# Lipids and acylcarnitines in venous blood plasma of rhesus macaques at the first sampling point of a Plasmodium knowlesi infection study

Rhesus macaques were inoculated intravenously with Plasmodium knowlesi sporozoites and sampled at five scheduled time points during acute primary infection. This is venous plasma collected under ketamine sedation at the first of these points. It was profiled with a targeted kit covering phosphatidylcholines, lysophosphatidylcholines, sphingomyelins and acylcarnitines by flow-injection tandem mass spectrometry.

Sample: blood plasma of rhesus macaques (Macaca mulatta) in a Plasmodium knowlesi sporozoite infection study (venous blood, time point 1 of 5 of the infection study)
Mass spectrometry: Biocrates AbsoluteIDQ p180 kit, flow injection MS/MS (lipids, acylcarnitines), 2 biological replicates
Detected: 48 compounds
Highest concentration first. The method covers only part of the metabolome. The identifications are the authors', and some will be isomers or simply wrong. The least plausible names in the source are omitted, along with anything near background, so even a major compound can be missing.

1. PC 34:2
2. PC 36:2
3. PC 34:1
4. PC 36:3
5. PC 36:4
6. PC 38:4
7. LPC 16:0
8. PC 38:6
9. PC 36:1
10. LPC 18:2
11. PC 40:6
12. PC 38:3
13. Carnitine
14. PC 38:5
15. LPC 18:1
16. PC O-36:2
17. PC O-38:5
18. PC O-38:4
19. CAR 2:0
20. PC 40:5
21. PC O-36:4
22. PC O-36:5
23. PC 34:3
24. PC O-34:2
25. PC O-38:6
26. PC 32:0
27. PC O-36:3
28. PC 36:5
29. PC 40:4
30. PC O-34:1
31. LPC 20:4
32. PC O-36:1
33. PC 32:1
34. PC 36:0
35. PC 32:2
36. LPC 20:3
37. PC O-32:1
38. PC 30:0
39. LPC 17:0
40. LPC 16:1
41. PC O-34:0
42. PC 34:4
43. CAR 3:0
44. CAR 5:0
45. CAR 16:0
46. CAR 18:2
47. CAR 14:1
48. CAR 18:0

PC 34:2 and PC 36:2 are the most abundant species, followed by PC 34:1, 36:3, 36:4 and 38:4. Among lysophospholipids LPC 16:0 and LPC 18:2 lead, and free carnitine exceeds acetylcarnitine.